## Metabolites in the culture supernatant of Pseudomonas protegens strain B108 from the onion fly Delia antiqua

Pseudomonas protegens strain B108 was isolated from the body surface of larvae of the onion fly, Delia antiqua. It is one of several surface bacteria that protect the larvae from the insect-killing fungus Beauveria bassiana. The strain was grown in LB broth for 72 hours at 28 °C, and the filtered cell-free supernatant was profiled by untargeted hydrophilic-interaction LC-MS in negative ion mode.

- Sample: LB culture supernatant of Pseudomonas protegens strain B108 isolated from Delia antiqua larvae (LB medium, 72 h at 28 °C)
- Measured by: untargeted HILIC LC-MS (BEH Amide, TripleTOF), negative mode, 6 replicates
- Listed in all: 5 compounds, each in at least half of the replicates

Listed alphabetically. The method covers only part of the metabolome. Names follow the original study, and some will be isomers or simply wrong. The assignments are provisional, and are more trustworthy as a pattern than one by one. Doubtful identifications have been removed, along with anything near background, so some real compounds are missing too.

- cAMP
- Malic acid
- Pyroglutamic acid
- Succinic acid
- Tryptophan

The named compounds are the citric acid cycle intermediates malic and succinic acid, along with tryptophan, pyroglutamic acid and cyclic AMP, which bacteria can release into their surroundings. The sample is spent LB broth, so some of these compounds may come from the medium itself rather than from bacterial metabolism. Pyroglutamic acid can also form non-enzymatically from glutamine or glutamate.